**Saccharopine**

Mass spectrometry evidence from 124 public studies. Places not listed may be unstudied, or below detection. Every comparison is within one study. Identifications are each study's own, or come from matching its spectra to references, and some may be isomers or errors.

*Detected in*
- liver (Mus musculus) | 20 studies
- feces (Homo sapiens) | 7 studies
- urine (Homo sapiens) | 4 studies
- cecal contents (Mus musculus) | 4 studies
- feces (Mus musculus) | 3 studies
- brain (Mus musculus) | 3 studies
- cultured cells (Saccharomyces cerevisiae) | 3 studies
- cultured cells (Schizosaccharomyces pombe) | 3 studies
- cecal contents (Gallus gallus) | 2 studies
- blood serum (Homo sapiens) | 2 studies
- heart (Mus musculus) | 2 studies
- cerebral cortex (Mus musculus) | 2 studies
- cecal contents (Rattus norvegicus) | 2 studies
- liver (Rattus norvegicus) | 2 studies
- leaf (Amaranthus caudatus) | 1 study
- seed (Amaranthus caudatus) | 1 study
- leaf (Amaranthus cruentus) | 1 study
- seed (Amaranthus cruentus) | 1 study
- leaf (Amaranthus hypochondriacus) | 1 study
- seed (Amaranthus hypochondriacus) | 1 study
- mycelium (Aspergillus fumigatus) | 1 study
- fruiting body (Auricularia heimuer) | 1 study
- coelomic fluid (Azumapecten farreri) | 1 study
- taproot (Beta vulgaris) | 1 study
- midgut (Bombyx mori) | 1 study
- Malpighian tubules (Bombyx mori) | 1 study
- whole larva (Bombyx mori) | 1 study
- young adult (Caenorhabditis elegans) | 1 study
- cultured cells (Candida albicans) | 1 study
- cultured cells (Candida glabrata) | 1 study
- uterus (Capra hircus) | 1 study
- seed (Chenopodium album) | 1 study
- seed (Chenopodium formosanum) | 1 study
- seed (Chenopodium quinoa) | 1 study
- sperm (Crassostrea gigas) | 1 study
- oocytes (Crassostrea gigas) | 1 study
- head (Drosophila melanogaster) | 1 study
- feces (Felis catus) | 1 study
- mycelium (Fusarium oxysporum) | 1 study
- liver (Gallus gallus) | 1 study
- mycelium (Glomerella cingulata) | 1 study
- HEK293 cells (Homo sapiens) | 1 study
- liver (Homo sapiens) | 1 study
- colostrum (Homo sapiens) | 1 study
- PC-3M cells (Homo sapiens) | 1 study
- patient-derived xenograft tumor (Homo sapiens with Mus musculus) | 1 study
- meconium (Homo sapiens) | 1 study
- MDA-MB-231 cells (Homo sapiens) | 1 study
- glioblastoma xenograft (Homo sapiens with Mus musculus) | 1 study
- colorectum (Homo sapiens) | 1 study
- red blood cells (Homo sapiens) | 1 study
- THP-1 cells (Homo sapiens) | 1 study
- pancreas (Homo sapiens) | 1 study
- HepG2 cells (Homo sapiens) | 1 study
- ISE6 cells (Ixodes scapularis) | 1 study
- ISE6 cells (Ixodes scapularis with Anaplasma phagocytophilum) | 1 study
- ISE6 cells (Ixodes scapularis with Borrelia burgdorferi) | 1 study
- ISE6 cells (Ixodes scapularis with Rickettsia buchneri) | 1 study
- cultured cells (Komagataella phaffii) | 1 study
- seed (Medicago truncatula) | 1 study
- hippocampus (Mus musculus) | 1 study
- duodenal contents (Mus musculus) | 1 study
- jejunal contents (Mus musculus) | 1 study
- ileal contents (Mus musculus) | 1 study
- colon contents (Mus musculus) | 1 study
- heart left ventricle (Mus musculus) | 1 study
- hepatocellular carcinoma (Mus musculus) | 1 study
- blood serum (Mus musculus) | 1 study
- colonic contents (Mus musculus) | 1 study
- kidney (Mus musculus) | 1 study
- prostate (Mus musculus) | 1 study
- placenta (Mus musculus) | 1 study
- striatum (Mus musculus) | 1 study
- grain (Oryza sativa) | 1 study
- longissimus dorsi muscle (Ovis aries) | 1 study
- colonic contents (Ovis aries) | 1 study
- feces (Panthera tigris altaica) | 1 study
- mycelium (Penicillium italicum) | 1 study
- fruiting body (Pleurotus geesteranus) | 1 study
- kidney (Rattus norvegicus) | 1 study
- urine (Rattus norvegicus) | 1 study
- intestinal contents (Siniperca chuatsi) | 1 study
- heart (Sus scrofa) | 1 study
- feces (Trachemys scripta elegans) | 1 study
- fruiting body (Tremella fuciformis) | 1 study
- mycelium (Verticillium dahliae) | 1 study
- cultured cells (Yarrowia lipolytica) | 1 study
- compost (microbial community) | 1 study
- compost (microbial community with Agaricus bisporus) | 1 study

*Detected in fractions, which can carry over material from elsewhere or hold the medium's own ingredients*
- cultured cells, culture medium (Saccharomyces cerevisiae) | 2 studies
- cultured cells, culture medium (Enterococcus faecalis) | 1 study
- cultured cells, culture medium (Morganella morganii) | 1 study
- cultured cells, culture medium (Proteus mirabilis) | 1 study
- cultured cells, culture medium (Providencia stuartii) | 1 study
- cultured cells, culture medium (Rhizopus microsporus) | 1 study
- cultured cells, culture medium (Saccharomyces cerevisiae with Weissella confusa) | 1 study
- cultured cells, culture medium (Staphylococcus aureus) | 1 study
- cultured cells, culture medium (Streptomyces sp. HU2014) | 1 study
- cultured cells, culture medium (Weissella confusa) | 1 study

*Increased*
- stroke ipsilateral vs sham, 1 day — brain tissue (cortex, hippocampus and thalamus) of male C57BL/6J mice — 1.6-fold (n=6)
- 15 min nitrogen starvation vs before starvation — wild-type Schizosaccharomyces pombe 972 h- cells grown in EMM2 medium — 2.7-fold (n=3)
- 30 min nitrogen starvation vs before starvation — wild-type Schizosaccharomyces pombe 972 h- cells grown in EMM2 medium — 2.8-fold (n=3)
- antibiotic cocktail (3 days) vs untreated — faeces of 8-week-old male C57BL/6 mice — 32-fold (n=38)
- antibiotic treatment vs untreated — feces of female C57BL/6J mice — 31-fold (n=8)
- cultivar Hopi Red Dye vs Golden Giant — leaves of 2-month-old greenhouse-grown Amaranthus cruentus plants — 3.8-fold (n=3)
- modified 30% cellulose fiber diet vs regular diet — liver of young male C57BL/6J mice — 1.7-fold (n=5)
- KMT9α siRNA knockdown vs control siRNA (72 h) — human PC-3M prostate cancer cells — 4.8-fold (n=6)

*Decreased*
- podophyllotoxin (20 mg/kg/day) vs control — serum of Sprague-Dawley rats — 1.8-fold (n=7)
- chronic hepatitis B immune tolerant phase vs healthy — human blood serum — 1.9-fold (n=18)
- chronic hepatitis B immune active phase vs healthy — human blood serum — 1.6-fold (n=12)
- chronic hepatitis B HBeAg-negative phase vs healthy — human blood serum — 1.5-fold (n=19)
- ASN2 deletion vs wild type, both 3 h in DMEM — Candida glabrata cells incubated in DMEM — 38-fold (n=6)
- cultivar Emerald Tassels vs Coral Fountain — leaves of 2-month-old greenhouse-grown Amaranthus caudatus plants — 2.9-fold (n=3)
- heat stress (39 °C, 10 h/day, 7 days) vs normal temperature, both with saline gavage — liver of 8-week-old Kunming mice — 4.6-fold (n=3)
- Btg2 knockout vs wild type, both after hepatic ischemia-reperfusion — liver of mice after hepatic ischemia-reperfusion — 2.1-fold (n=5)
- Malus hupehensis leaf extract (1.68 g/kg, 10 days) vs saline, both with carbon tetrachloride-induced liver injury — liver of male C57BL/6J mice — 1.6-fold (n=7)
- 7 days after transplantation vs before transplantation, control-diet grafts — liver grafts of male Lewis rats used in orthotopic liver transplantation — 2.3-fold (n=6)
- PDAC tumor vs non-tumor pancreatic tissue — pancreatic tissue from patients with pancreatic ductal adenocarcinoma — 2.7-fold (n=33)

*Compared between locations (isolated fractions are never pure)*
- ipsilateral vs contralateral hemisphere, 1 day after stroke — brain tissue (cortex, hippocampus and thalamus) of male C57BL/6J mice — 1.6-fold higher (n=7)
- colonic vs duodenal contents, control mice — Mus musculus — 6-fold higher (n=6)